Polar metabolites identified in pig caecal contents by HILIC LC-MS in positive ion mode

Domestic pigs from two feeding trials, one testing a mannan-type dietary fibre and one on protein digestibility, provided caecal contents for untargeted metabolomics. Polar compounds were extracted in cold aqueous methanol and separated by hydrophilic interaction chromatography before positive-mode mass spectrometry. In the caecum, resident bacteria ferment undigested feed, so its contents include both dietary and microbially derived compounds.

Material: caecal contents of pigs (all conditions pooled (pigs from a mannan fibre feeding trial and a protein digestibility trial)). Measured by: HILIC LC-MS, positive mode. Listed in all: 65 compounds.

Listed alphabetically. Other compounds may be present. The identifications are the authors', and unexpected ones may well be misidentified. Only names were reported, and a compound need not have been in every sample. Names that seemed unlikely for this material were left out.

• 1-Methyladenosine
• 1-Methylnicotinamide
• 2-Aminoadipic acid
• 4-Guanidinobutanamide
• 4-Guanidinobutanoic acid
• 5-Aminopentanoic acid
• 5-Aminovaleric acid betaine
• 5-Methylcytosine
• Adenine
• Agmatine
• Ala-Ala
• Alanine
• Arginine
• Asparagine
• Cadaverine
• CAR 2:0
• Carnitine
• Choline
• Citrulline
• Creatine
• Deoxycarnitine
• Dimethylarginine
• Dimethylglycine
• Ergothioneine
• GABA
• Glutamine
• Glycerophosphocholine
• Guanine
• Guanosine
• Hercynine
• Histamine
• Histidine
• Isoleucine
• Leucine
• LPC 18:2
• Lysine
• Methionine
• Methionine sulfoxide
• Methylimidazoleacetic acid
• N-Acetylarginine
• N-Acetylputrescine
• N-Monomethylarginine
• N6,N6,N6-Trimethyllysine
• N6,N6-Dimethyllysine
• Nicotinamide
• Ornithine
• Phenylalanine
• Pipecolic acid
• Pro-Hyp
• Proline
• Putrescine
• Pyridoxamine
• Pyridoxine
• S-Adenosylmethionine
• Spermidine
• Stercobilin
• Sucrose
• Trigonelline
• Trimethylamine N-oxide
• Tryptophan
• Tyramine
• Tyrosine
• Urocanic acid
• Valine
• Valine betaine

Alongside free amino acids, the names include many amines that gut bacteria form by decarboxylating amino acids, such as cadaverine, putrescine, agmatine, tyramine and histamine, as well as 5-aminovaleric acid and its betaine. Stercobilin, a bacterial breakdown product of bilirubin, is also present. Names are pooled across both trials and carry no amounts.